== TG 12:0_18:1_18:2 ==

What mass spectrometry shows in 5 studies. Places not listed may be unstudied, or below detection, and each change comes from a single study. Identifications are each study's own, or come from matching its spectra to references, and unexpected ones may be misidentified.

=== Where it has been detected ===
blood plasma (Homo sapiens): 1 study
breast milk (Homo sapiens): 1 study
milk (Mus musculus): 1 study
heart (Mus musculus): 1 study

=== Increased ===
high-MUFA diet vs low-fat diet, both under cold exposure with calorie restriction, in interscapular brown adipose tissue of mice: 2.7× (n=5)